# p-Cresol sulfate

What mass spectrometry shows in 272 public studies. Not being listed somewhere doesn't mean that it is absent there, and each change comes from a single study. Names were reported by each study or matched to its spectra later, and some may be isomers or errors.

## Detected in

• blood serum (Mus musculus)  36 studies
• blood serum (Homo sapiens)  32 studies
• blood plasma (Homo sapiens)  31 studies
• feces (Homo sapiens)  24 studies
• feces (Mus musculus)  21 studies
• liver (Mus musculus)  15 studies
• blood plasma (Mus musculus)  12 studies
• blood serum (Rattus norvegicus)  9 studies
• colon contents (Mus musculus)  6 studies
• heart (Mus musculus)  6 studies
• cecal contents (Mus musculus)  6 studies
• urine (Homo sapiens)  5 studies
• saliva (Homo sapiens)  4 studies
• breast milk (Homo sapiens)  3 studies
• blood plasma (Rattus norvegicus)  3 studies
• blood serum (Sus scrofa)  3 studies
• blood plasma (Bos taurus)  2 studies
• milk (Bos taurus)  2 studies
• feces (Bos taurus)  2 studies
• cecal contents (Gallus gallus)  2 studies
• blood serum (Gallus gallus)  2 studies
• intestinal contents (Mus musculus)  2 studies
• lung (Mus musculus)  2 studies
• colon (Mus musculus)  2 studies
• gastrocnemius muscle (Mus musculus)  2 studies
• brain (Mus musculus)  2 studies
• quadriceps muscle (Mus musculus)  2 studies
• blood serum (Ovis aries)  2 studies
• cecal contents (Rattus norvegicus)  2 studies
• blood plasma (Sus scrofa)  2 studies
• liver (Bos grunniens)  1 study
• jejunum (Bos grunniens)  1 study
• jejunum (Bos grunniens with Escherichia coli)  1 study
• jejunum (Bos grunniens with Escherichia coli with Pediococcus pentosaceus)  1 study
• rumen epithelium (Bos taurus)  1 study
• blood serum (Bos taurus)  1 study
• rumen fluid (Bos taurus)  1 study
• jejunal contents (Bos taurus)  1 study
• blood plasma (Canis lupus familiaris)  1 study
• skeletal muscle (Capra hircus)  1 study
• blood serum (Capra hircus)  1 study
• blood serum (Felis catus)  1 study
• feces (Felis catus)  1 study
• blood plasma (Gallus gallus)  1 study
• blood plasma (Gallus gallus with Mycoplasma synoviae)  1 study
• liver (Homo sapiens)  1 study
• bronchoalveolar lavage fluid (Homo sapiens)  1 study
• colostrum (Homo sapiens)  1 study
• left atrial appendage (Homo sapiens)  1 study
• synovial fluid (Homo sapiens)  1 study
• tear fluid (Homo sapiens)  1 study
• kidney (Homo sapiens)  1 study
• vitreous humor (Homo sapiens)  1 study
• bronchial epithelial lining fluid (Homo sapiens)  1 study
• nasal lavage fluid (Homo sapiens)  1 study
• sputum (Homo sapiens)  1 study
• skin (Homo sapiens)  1 study
• patient-derived xenograft tumor (Homo sapiens with Mus musculus)  1 study
• breast tumor (Homo sapiens)  1 study
• meconium (Homo sapiens)  1 study
• leukocytes (Homo sapiens)  1 study
• uterine fluid (Homo sapiens)  1 study
• colorectum (Homo sapiens)  1 study
• follicular fluid (Homo sapiens)  1 study
• pancreas (Homo sapiens)  1 study
• colon (Macaca fascicularis)  1 study
• blood serum (Moschus berezovskii)  1 study
• cecal contents (Mus musculus with Clostridioides difficile)  1 study
• feces (Mus musculus with Chlamydia muridarum)  1 study
• heart left ventricle (Mus musculus)  1 study
• feces (Mus musculus with Rhizopus microsporus)  1 study
• feces (Mus musculus with Limosilactobacillus fermentum)  1 study
• intestine (Mus musculus)  1 study
• colonic contents (Mus musculus)  1 study
• gut contents (Mus musculus)  1 study
• stomach (Mus musculus)  1 study
• kidney (Mus musculus)  1 study
• epididymal white adipose tissue (Mus musculus)  1 study
• skeletal muscle (Mus musculus)  1 study
• visceral white adipose tissue (Mus musculus)  1 study
• prostate (Mus musculus)  1 study
• placenta (Mus musculus)  1 study
• fetal serum (Mus musculus)  1 study
• articular cartilage (Mus musculus)  1 study
• rumen fluid (Ovis aries)  1 study
• colonic contents (Ovis aries)  1 study
• feces (Rattus norvegicus)  1 study
• colon (Rattus norvegicus)  1 study
• esophagus (Rattus norvegicus)  1 study
• urine (Rattus norvegicus)  1 study
• intestinal contents (Siniperca chuatsi)  1 study
• feces (Sus scrofa)  1 study
• cecal content (Sus scrofa)  1 study
• colon contents (Sus scrofa)  1 study
• heart (Sus scrofa)  1 study

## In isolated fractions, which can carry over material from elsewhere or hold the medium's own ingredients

• urine, extracellular vesicles (Homo sapiens)  1 study
• MSIE cells, culture medium (Mus musculus)  1 study

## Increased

• fasting blood plasma of adults; Parkinson's disease vs healthy controls: 2.2-fold (n=50)
• blood plasma of 12-week-old C57BL/6J mice; TDP-43 ALS model vs wild type: 4.9-fold (n=8)
• blood serum of BALB/c mice; co-housed with pet store mice (4 weeks) vs specific pathogen-free, BALB/c: 4.4-fold (n=6)
• blood serum of 13-day-old neonatal mice; experimental NEC vs healthy control: 8.1-fold (n=4)
• blood serum of LPS-treated mice; high-fat diet vs normal diet, both with LPS: 12-fold (n=6)
• blood serum of C57BL/6 mice with cerulein-induced acute pancreatitis; Saccharomyces boulardii vs none, both with acute pancreatitis: 5.8-fold (n=6)
• human serum; chronic kidney disease vs healthy: 2.1-fold (n=9)
• blood serum of dairy goats; heat stress vs normal control: 2.2-fold (n=6)
• blood serum of 7-week-old female C57BL/6 mice; Charles River (hyperparasitemia-susceptible) vs Jackson (resistant) vendor mice: 15-fold (n=6)
• blood serum of 7-week-old female C57BL/6 mice; Envigo (hyperparasitemia-susceptible) vs Jackson (resistant) vendor mice: 12-fold (n=6)
• blood serum of adults; end-stage renal disease vs healthy: 9.1-fold (n=68)
• cecal contents of mice; cerulein-induced acute pancreatitis vs untreated, intestinal Muc2 knockout: 4.3-fold (n=6)
• cecal contents of mice; intestinal Muc2 knockout vs wild type, both with cerulein-induced acute pancreatitis: 9.9-fold (n=5)
• colon tissue of male C57BL/6 mice; DSS-induced colitis vs healthy control: 31-fold (n=6)
• colon tissue of male C57BL/6J mice; 14 Gy abdominal irradiation (3.5 days) vs sham irradiation: 2.4-fold (n=6)
• feces of female C57BL/6J mice; oral live C. muridarum vs SPG control, day 7: 18-fold (n=6)
• feces of female C57BL/6J mice; live vs heat-inactivated oral C. muridarum, day 7: 3-fold (n=6)
• liver of young male C57BL/6J mice; 30% inulin fiber diet vs regular diet: 1.8-fold (n=5)
• right hepatic lobe of mice; lethal-dose etomidate vs control: 30-fold (n=5)
• lung tissue of mice; LPS-induced acute lung injury vs PBS: 5.7-fold (n=10)
• lung of female ApoE-/- mice; smoking cessation after 3 months vs continued cigarette smoke, 6 months: 2.2-fold (n=9)
• lung of female ApoE-/- mice; switch to CHTP 1.2 after 3 months vs continued cigarette smoke, 6 months: 2.7-fold (n=9)

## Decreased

• blood plasma of male Sprague-Dawley rats; high-fat high-fructose diet vs basal diet (10 weeks): 2.7-fold (n=6)
• human EDTA blood plasma from adults in HLA-identical sibling stem cell transplant pairs; acute GVHD onset vs no GVHD (day 90), allogeneic stem cell transplant recipients: 14-fold (n=26)
• human EDTA blood plasma from adults in HLA-identical sibling stem cell transplant pairs; transplant recipients at acute GVHD onset vs healthy sibling donors: 52-fold (n=26)
• blood serum of adult female C57BL/6 mice; 100 g/kg wheat germ extract diet vs control diet (12 weeks): 1.7-fold (n=8)
• human blood serum; liver cirrhosis vs healthy: 6.1-fold (n=26)
• blood serum of adult women; breast cancer vs healthy controls: 2.9-fold (n=27)
• feces of female C57BL/6J mice; antibiotic treatment vs untreated: 4.8-fold (n=8)
• hearts of 15-week-old male FVB mice; ERRα knockout vs wild type: 6.3-fold (n=8)
• intestine of C57BL/6 mice; LPS-induced sepsis vs untreated: 12-fold (n=7)
• dorsolateral prostate lobes of 24-week-old FVB mice; Hi-MYC vs wild type, both on high-fat diet: 2.2-fold (n=6)